# Small molecules in the feces of fertile adult men (Homo sapiens)

Stool was collected from men of proven fertility, who had fathered a child within the previous two years, as the control group of a case-control study of primary idiopathic male infertility. Extracts in methanol-water were profiled by untargeted liquid chromatography-tandem mass spectrometry in both ionization modes. Feces holds leftover dietary material, host secretions such as bile, and the products of gut bacteria, so its small molecules largely reflect microbial metabolism of food and host compounds.

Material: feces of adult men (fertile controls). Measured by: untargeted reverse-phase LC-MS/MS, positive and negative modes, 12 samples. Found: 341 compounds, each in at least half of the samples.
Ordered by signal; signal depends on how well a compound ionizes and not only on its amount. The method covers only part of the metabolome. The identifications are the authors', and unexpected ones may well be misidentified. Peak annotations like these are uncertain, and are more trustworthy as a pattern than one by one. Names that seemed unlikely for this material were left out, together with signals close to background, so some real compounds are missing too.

Rank	Molecule
1	Isoleucine
2	LPE 18:1
3	Cholest-4-en-3-one
4	N6,N6,N6-Trimethyllysine
5	Guanosine
6	Ile-Gly
7	CAR 2:0
8	Glycolithocholic acid
9	Indole-3-propionic acid
10	Pseudouridine
11	N-Acetylcadaverine
12	Thr-Thr
13	Creatine
14	Leu-Gln
15	Glutamic acid
16	Thr-Pro
17	Asp-Leu
18	Pro-Val
19	Biliverdin
20	Lys-Ala
21	2-Hydroxybutyric acid
22	Pro-Glu
23	Succinic acid
24	Docosahexaenoic acid
25	Phenylpyruvic acid
26	MG 18:2
27	Spermine
28	Thr-Gln
29	CAR 18:0
30	Gly-Ile
31	Asn-Val
32	Sebacic acid
33	Ser-Val
34	Aspartic acid
35	Melibiose
36	Quinic acid
37	Enterolactone
38	N-Acetylglucosamine
39	3-Hydroxy-12-oxocholanoic acid
40	CAR 14:0
41	N1,N12-Diacetylspermine
42	Urobilinogen
43	N-Acetylneuraminic acid
44	Lys-Val
45	Gly-Trp
46	Sorbitol
47	N-Acetylglutamine
48	Ile-Phe
49	Val-Thr
50	LPC 18:2
51	Ser-Thr
52	Gln-Phe
53	LPC 18:1
54	Pro-Gly
55	Serine
56	Glutaric acid
57	LPC 16:0
58	Threonine
59	CAR 18:1
60	Indole-3-carboxaldehyde
61	Ser-Phe
62	2-Oxobutanoic acid
63	Arginine
64	Lumichrome
65	GABA
66	CAR 16:0
67	Val-Gln
68	Tyramine
69	Leu-Val
70	3-Ketocholanic acid
71	Arg-Pro
72	LPE 16:0
73	N6-Acetyllysine
74	Ile-Lys
75	Leu-Lys
76	12-Ketochenodeoxycholic acid
77	Glycochenodeoxycholic acid
78	LPA 18:1
79	LPA 16:0
80	His-Val
81	Citrulline
82	Asp-Gly
83	Creatinine
84	Methionine sulfoxide
85	Dimethylglycine
86	Gly-Glu
87	Ala-Val
88	Glu-Asn
89	12alpha-Hydroxy-3-oxo-5beta-cholanoic acid
90	3-Hydroxybenzoic acid
91	N-Acetylaspartic acid
92	Guanine
93	Phenethylamine
94	Spermidine
95	Xanthurenic acid
96	Phe-Met
97	Ile-Tyr
98	N-Acetylarginine
99	Citramalic acid
100	5-Aminovaleric acid betaine
101	gamma-Glu-Leu
102	Glu-Val
103	Glycocholic acid
104	LPA 18:0
105	7-Methylguanine
106	Phenol sulfate
107	Glu-Leu
108	Ser-Leu
109	Pro-Hyp
110	Pro-Asn
111	N-Acetylputrescine
112	Mesobilirubinogen
113	N-Acetylalanine
114	Lys-Leu
115	Palmitoylethanolamide
116	2-Aminoadipic acid
117	Lithocholic acid
118	N-Acetylmuramic acid
119	Urocanic acid
120	Muramic acid
121	Ile-Asp
122	Tyr-Ile
123	Deoxyuridine
124	Protocatechuic acid
125	N1-Acetylspermidine
126	Met-Val
127	Thr-Glu
128	Lys-Asp
129	Phytosphingosine
130	Malonic acid
131	1-Methyluric acid
132	Adenosine
133	Glycine
134	Asn-Ala
135	Gln-Leu
136	N2-Acetyllysine
137	1-Methylguanine
138	Threonic acid
139	Proline
140	LPC 18:0
141	Glu-Ile
142	Gly-Arg
143	Phe-Gly
144	Pyridoxine
145	Lysine
146	Val-Trp
147	Histamine
148	Glycerophosphocholine
149	Diaminopimelic acid
150	Tyrosine
151	Glu-Gln
152	Tyr-Leu
153	Deoxycytidine
154	Quercetin
155	Hesperetin
156	Ala-Leu
157	Methionine
158	4-Ethylphenol
159	Xanthosine
160	Met-Glu
161	5-Hydroxyindoleacetic acid
162	4-Hydroxyphenyllactic acid
163	Ala-Glu
164	Acetylglycine
165	Histidine
166	N-Acetyltyrosine
167	Lys-Ser
168	Cyclo(Pro-Val)
169	His-Pro
170	Gly-Met
171	Deoxycarnitine
172	Leu-Leu
173	Uric acid
174	Carnitine
175	Butyric acid
176	Azelaic acid
177	Adipic acid
178	5-Acetamidovaleric acid
179	Gly-Thr
180	Gln-Pro
181	Asp-Ile
182	Enterodiol
183	2-Oxoglutaric acid
184	Tyr-Val
185	Lys-Ile
186	His-Leu
187	Asp-Thr
188	Val-Val
189	gamma-Glu-Phe
190	Hypoxanthine
191	Imidazolelactic acid
192	Salicylic acid
193	p-Cresol sulfate
194	Leu-Pro
195	N-Acetylglutamic acid
196	Val-Tyr
197	Ile-Trp
198	Deoxyguanosine
199	Phenylacetic acid
200	Glutamine
201	N-Acetylphenylalanine
202	Gly-Val
203	Glu-Phe
204	Thr-Phe
205	Ser-Ile
206	Val-Leu
207	Daidzein
208	N-Acetylmethionine
209	Adenine
210	Lys-Gly
211	1,5-Anhydroglucitol
212	Catechin
213	Isobutyrylglycine
214	4-Hydroxyproline
215	Arg-Leu
216	Tyr-Phe
217	gamma-Glu-Met
218	Phe-Phe
219	Ile-Arg
220	Uracil
221	Met-Gly
222	EPA
223	Lys-Phe
224	Asp-Val
225	Glu-Glu
226	2-Hydroxy-3-methylpentanoic acid
227	4-Pyridoxic acid
228	5-(3',4'-Dihydroxyphenyl)-gamma-valerolactone 4'-sulfate
229	Glucose
230	Ala-Phe
231	Valine
232	LPE 18:2
233	Fumaric acid
234	Gly-Tyr
235	Nicotinic acid
236	Suberic acid
237	1,7-Dimethyluric acid
238	Thr-Val
239	Inosine
240	Asp-Phe
241	2-Hydroxyphenylacetic acid
242	Val-Pro
243	Leu-Thr
244	Val-Glu
245	Gly-Pro
246	Gln-Ile
247	Propionic acid
248	Leu-Ala
249	N-Acetylproline
250	Methylsuccinic acid
251	Thymine
252	Ile-Ser
253	Glyceric acid
254	Tyr-Pro
255	Val-Met
256	Pro-Asp
257	Thr-Ile
258	Ile-Glu
259	Leu-Trp
260	Glu-Thr
261	Paraxanthine
262	Stercobilin
263	N-Acetylhistidine
264	Tyr-Asp
265	5-(3',4'-Dihydroxyphenyl)-gamma-valerolactone sulfate
266	Ser-Trp
267	Pantothenic acid
268	Leu-Ile
269	Phe-Gln
270	Citric acid
271	Phenylacetylglutamine
272	2-Hydroxyglutaric acid
273	N-Acetyltryptophan
274	N-Acetylvaline
275	Pro-Pro
276	Met-Pro
277	Met-Phe
278	Pro-Ile
279	Val-Arg
280	Gly-Lys
281	Pro-Ser
282	Ile-Val
283	Sphingosine
284	Kynurenic acid
285	1-Methylxanthine
286	Ferulic acid
287	FA 18:2
288	Arg-Phe
289	His-Glu
290	Imidazolepropionic acid
291	Serotonin
292	Taurine
293	Leu-Arg
294	Riboflavin
295	Phenylpropionylglycine
296	CAR 3:0
297	Glu-Tyr
298	Gln-Val
299	Phe-Ile
300	4-Hydroxycinnamic acid
301	Ile-Ala
302	2-Hydroxyisocaproic acid
303	Val-Phe
304	Dihydroferulic acid
305	Biotin
306	Phe-Asp
307	Thr-Leu
308	4-Hydroxyphenylacetic acid
309	Ala-Pro
310	Ile-Ile
311	Malic acid
312	3-Hydroxy-3-methylglutaric acid
313	Pyruvic acid
314	Thr-Asp
315	Orotic acid
316	Pimelic acid
317	Indolelactic acid
318	4-Hydroxybenzoic acid
319	Glu-Trp
320	Caffeic acid
321	Gln-Trp
322	Vanillic acid
323	Thr-Trp
324	gamma-Glu-Val
325	Phe-Leu
326	Phe-Pro
327	Alanine
328	Phe-Tyr
329	Tryptophan
330	Caffeine
331	Phenylalanine
332	Dihydrocaffeic acid
333	3-Hydroxycinnamic acid
334	Dihydroxyphenyl-valerolactone
335	Gln-Thr
336	Gly-Phe
337	Ala-Trp
338	Gln-Lys
339	Xanthine
340	N-Acetylleucine
341	Epicatechin

Free amino acids, led by isoleucine, and many short dipeptides sit near the top, consistent with protein digestion and bacterial proteolysis in the colon. Several entries are microbial products: cholest-4-en-3-one is an intermediate in bacterial reduction of cholesterol, glycolithocholic and keto bile acids come from bacterial modification of bile acids, urobilinogen is a reduced product of bilirubin, and indole-3-propionic acid is made from tryptophan by gut bacteria. Signal intensity in an untargeted survey depends on how well each compound ionizes, so ranks do not translate directly into concentrations.